Metabolites detected in mouse bone marrow-derived dendritic cells, wild-type and Aldh1a2 knockout

Dendritic cells were grown in culture from mouse bone marrow, from both wild-type and Aldh1a2 knockout animals, and their water-soluble metabolites were surveyed by liquid chromatography–mass spectrometry. ALDH1a2 is an aldehyde dehydrogenase that oxidizes retinaldehyde to retinoic acid, a signal that can hold back dendritic cell maturation. This page lists the compounds identified across both genotypes together.

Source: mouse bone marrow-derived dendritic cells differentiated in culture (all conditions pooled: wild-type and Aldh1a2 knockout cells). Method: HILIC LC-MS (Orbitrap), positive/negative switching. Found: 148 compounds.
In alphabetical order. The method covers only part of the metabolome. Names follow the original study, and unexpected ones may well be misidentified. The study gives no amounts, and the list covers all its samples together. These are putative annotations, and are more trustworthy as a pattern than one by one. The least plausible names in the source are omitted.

2-Hydroxybutyric acid
2-Hydroxyglutaric acid
2-Oxoglutaric acid
3-Hydroxybutyric acid
3-Phosphoglyceric acid
Acetyl-CoA
Aconitic acid
Adenine
Adenosine
ADP
ADP-ribose
Alanine
AMP
Asparagine
Aspartic acid
ATP
Biotin
CAR 10:0
CAR 16:0
CAR 16:1
CAR 18:0
CAR 18:1
CAR 2:0
CAR 3:0
CAR 4:0
CAR 6:0
CAR 8:0
Carbamoylaspartic acid
Carnitine
CDP
CDP-choline
CDP-ethanolamine
Citric acid or Isocitric acid
Citrulline
CMP
Creatine
Creatinine
CTP
Cysteine
Cysteine-glutathione disulfide
Cystine
Cytidine
Deoxycytidine
Deoxyuridine
FA 16:1
FA 20:1
FA 20:2
FA 20:3
FA 20:4
FA 20:5
FA 22:4
FA 22:5
FA 22:6
Fructose 1,6-bisphosphate
Fumaric acid
GDP
Glucosamine 6-phosphate
Glucose
Glutamic acid
Glutamine
Glutathione
Glutathione disulfide
Glycerol 3-phosphate
Glycerophosphocholine
Glycerophosphoethanolamine
Glycerophosphoinositol
Glycine
GMP
GTP
Hexose phosphate
IMP
Inositol
Isoleucine
Lactic acid
Leucine
LPC 14:0
LPC 16:0
LPC 16:1
LPE 16:0
LPE 16:1
LPE 18:0
LPE 18:1
LPE 18:2
LPE 20:4
LPE 22:6
LPI 18:0
LPI 20:4
Lysine
Malic acid
Methionine
Methionine sulfoxide
N-Acetylaspartic acid
N-Acetylglucosamine 6-phosphate
N-Acetylglutamic acid
N-Acetylneuraminic acid
NAD+
NADH
NADP+
NADPH
Nicotinamide
Orotic acid
Pantothenic acid
PC 16:0_20:3
PE 16:0_18:1
PE 16:0_18:2
PE 16:0_20:4
PE 16:0_22:6
PE 18:0_18:2
PE 18:0_20:4
PE 18:0_22:6
PE 18:1_18:2
PE 18:1_20:4
PE 18:1_22:6
PE P-16:0/20:4
PE P-16:0/22:6
PE P-18:0/20:4
PE P-18:0/22:6
PE P-38:5
Phenylalanine
Phosphocreatine
Phosphoenolpyruvic acid
Phosphoethanolamine
PI 18:0_20:4
PI 18:1_20:4
Proline
PS 36:2
PS 40:6
Pseudouridine
Pyroglutamic acid
Pyruvic acid
Ribose 5-phosphate
Sedoheptulose 7-phosphate
Serine
Succinic acid
Taurine
Thiamine pyrophosphate
Threonine
Thymidine
Tryptophan
UDP
UDP-glucose
UDP-glucuronic acid
UDP-N-acetylglucosamine
UMP
Uracil
Uridine
UTP
Valine

The identifications cover central carbon metabolism, including glycolytic and pentose phosphate intermediates, TCA cycle acids and lactate, along with nucleotides, amino acids, glutathione and the NAD and NADP cofactors. A series of acylcarnitines, lysophospholipids and ethanolamine plasmalogens is also present. The reduced cofactors NADH and NADPH and acetyl-CoA are labile, so their detection depends on fast extraction.